Arg-Met

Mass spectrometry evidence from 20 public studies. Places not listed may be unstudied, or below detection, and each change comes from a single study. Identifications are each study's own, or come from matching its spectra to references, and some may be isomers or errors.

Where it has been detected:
- cecal contents (Gallus gallus)  2 studies
- feces (Homo sapiens)  2 studies
- fruiting body (Auricularia heimuer)  1 study
- jejunal contents (Bos taurus)  1 study
- intestinal contents (Cyprinus carpio)  1 study
- liver (Gallus gallus)  1 study
- diabetic foot ulcer (Homo sapiens with Staphylococcus aureus)  1 study
- blood serum (Mus musculus)  1 study
- liver (Mus musculus)  1 study
- feces (Mus musculus)  1 study
- longissimus dorsi muscle (Ovis aries)  1 study
- liver (Rattus norvegicus)  1 study
- colon (Rattus norvegicus)  1 study

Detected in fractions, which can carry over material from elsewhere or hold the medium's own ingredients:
- cell suspension culture, soluble fraction (Arabidopsis thaliana)  1 study
- cultured cells, culture medium (Enterococcus faecium)  1 study
- culture medium (Escherichia coli)  1 study
- cultured cells, culture medium (Limosilactobacillus fermentum)  1 study
- cultured cells, culture medium (Streptomyces sp. HU2014)  1 study

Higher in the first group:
- conditioned MRS medium of Lacticaseibacillus rhamnosus M2b cultures | uric acid (6400 µmol/L, 48 h) vs MRS medium alone | quantified only in uric acid (n=6)

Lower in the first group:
- DMEM/F12 culture medium | E. coli-conditioned vs fresh DMEM/F12 medium | 5.9x (n=5)